# Metabolites in beef cattle liver at slaughter (rumen community type A)

Liver samples were cut from beef cattle at a commercial abattoir at the end of a feeding trial on a barley, silage and maize-grains basal diet. The animals carried rumen community type A, a rumen microbiome state dominated by the protozoa Isotricha and Entodinium. Metabolites were profiled by untargeted reverse-phase LC-MS/MS.

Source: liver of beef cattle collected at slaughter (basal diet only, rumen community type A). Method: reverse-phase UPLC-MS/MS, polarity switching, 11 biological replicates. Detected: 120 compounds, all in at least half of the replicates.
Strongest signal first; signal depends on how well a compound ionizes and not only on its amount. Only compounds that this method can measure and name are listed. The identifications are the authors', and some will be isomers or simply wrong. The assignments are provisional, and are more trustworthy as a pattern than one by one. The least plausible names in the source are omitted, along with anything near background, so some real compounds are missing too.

Rank	Metabolite
1	Nicotinamide
2	Phosphocholine
3	Lactic acid
4	Hexose
5	Betaine
6	Creatine
7	Carnitine
8	Hypoxanthine
9	Choline
10	Succinic acid
11	Creatinine
12	Glutamine
13	Leucine
14	Proline
15	Leu-Pro
16	Histidine
17	Malic acid
18	Uric acid
19	Glutathione disulfide
20	Pantothenic acid
21	Carnosine
22	Inosine
23	Adenine
24	Glycocholic acid
25	Isoleucine
26	Alanine
27	Xanthine
28	Isocitric acid
29	N6-Acetyllysine
30	Uridine
31	CAR 2:0
32	AMP
33	Glutathione-cysteine disulfide
34	Hippuric acid
35	gamma-Glu-Leu
36	Tryptophan
37	Ala-Pro
38	ADP-ribose
39	Leu-Ala
40	Arginine
41	N-Acetylornithine
42	Lysine
43	Phenylacetylglycine
44	NAD+
45	IMP
46	Thiamine
47	3-Methylhistidine
48	Glycerophosphoglycerol
49	Ornithine
50	CDP-choline
51	Pro-Hyp
52	Pipecolic acid
53	Threonine
54	gamma-Glu-Glu
55	N-Acetylmethionine
56	Nicotinic acid
57	UMP
58	Pyridoxamine
59	S-Adenosylmethionine
60	N6-Methyllysine
61	S-Adenosylhomocysteine
62	Pyridoxal
63	N-Acetylglucosamine
64	4-Pyridoxic acid
65	Kynurenine
66	GMP
67	3-Hydroxybutyric acid
68	Gluconic acid
69	2-Methylbutyrylglycine
70	Glu-Phe
71	FAD
72	Pyroglutamic acid
73	Phosphate
74	CAR 6:0
75	Xanthosine
76	gamma-Glu-Val
77	Spermidine
78	4'-Phosphopantothenic acid
79	3-Methyl-2-oxovaleric acid
80	Taurine
81	Gly-Leu
82	Glucuronic acid
83	Fructose 1-phosphate
84	Isovalerylglycine
85	gamma-Aminobutyric acid or 2-Aminobutyric acid or N,N-Dimethylglycine
86	Hexanoylglycine
87	2-Oxoglutaric acid
88	UDP-N-acetylglucosamine
89	gamma-Glu-Tyr
90	Anserine
91	NMN
92	Ribulose 5-phosphate
93	CAR 8:0
94	N-Acetylneuraminic acid
95	Serine
96	CAR 3:0
97	Acetylglycine
98	Asparagine or Gly-Gly
99	Phenylalanine
100	Ala-Tyr
101	Pyridoxamine 5'-phosphate
102	3-Aminoisobutyric acid
103	Uracil
104	Aspartic acid
105	Phosphoethanolamine
106	Guanosine
107	Tyrosine
108	Adenosine
109	ADP
110	CAR 5:0
111	Riboflavin
112	2-Oxoadipic acid
113	Phenylacetylglutamine
114	Cystine
115	Glycine
116	Pyruvic acid
117	Methionine
118	Cytidine
119	Methionine sulfoxide
120	Citrulline

Choline-pathway metabolites (phosphocholine, betaine, choline), creatine and carnitine rank near the top, alongside the bile acid glycocholic acid and the methyl-cycle intermediates S-adenosylmethionine and S-adenosylhomocysteine. Glycine conjugates of gut-microbial aromatic acids, hippuric acid and phenylacetylglycine, are also detected. Liver holds much blood, so some compounds may come from circulation.